Positive-mode plasma metabolites of high-body-weight broiler chickens at 42 days

Blood plasma was taken from the wing vein of 42-day-old broiler chickens of one commercial breed that weighed more than 3.1 kg. Birds of the same breed and husbandry still differ markedly in weight. Plasma extracts were analysed by reversed-phase liquid chromatography–mass spectrometry in positive ion mode.

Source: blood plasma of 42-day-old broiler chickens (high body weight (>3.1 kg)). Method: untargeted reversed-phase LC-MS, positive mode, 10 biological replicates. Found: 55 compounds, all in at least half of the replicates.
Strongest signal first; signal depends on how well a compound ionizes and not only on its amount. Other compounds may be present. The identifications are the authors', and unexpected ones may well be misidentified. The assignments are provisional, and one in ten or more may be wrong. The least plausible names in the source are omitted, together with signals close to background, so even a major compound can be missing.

LPC 16:0
PC 16:0_20:4
LPC 20:4
LPC 18:2
PC 16:0_18:2
PC 16:0_22:6
LPC 18:1
Isoleucine
PC 18:1_20:4
Betaine
LPC 16:1
PC 18:0_18:2
LPC 22:5
PC O-16:0_20:4
Pro-Hyp
9,10-DiHOME
Pyroglutamic acid
LPC 20:3
LPE 16:0
Sphinganine
LPE 20:4
CAR 2:0
LPC 22:4
LPE 18:2
Methionine
LPC 14:0
Pantothenic acid
4-Hydroxyproline
Threonine
Carnitine
CAR 16:0
1-Methylhistidine
LPE 22:6
Nicotinamide
PE 16:0_20:4
gamma-Glu-Leu
Hypoxanthine
Anserine
Citric acid
PE 18:0_20:4
CAR 4:0
CAR 3:0
5'-Methylthioadenosine
Lysine
Uric acid
Ala-Ile
1-Methylguanosine
CAR 6:0
Glycerophosphocholine
Uracil
Ala-Trp
4-Pyridoxic acid
2-Methylbutyrylcarnitine
Indole-3-acetic acid
5-Hydroxyindoleacetic acid

Choline-containing phospholipids dominate: lysophosphatidylcholines and phosphatidylcholines, many carrying arachidonic or linoleic acid chains. A series of acylcarnitines from acetylcarnitine to palmitoylcarnitine is present, together with amino acids, betaine and the histidine dipeptide anserine, which is abundant in bird muscle. Tryptophan-derived indoles such as indole-3-acetic acid and 5-hydroxyindoleacetic acid rank near the bottom of the list.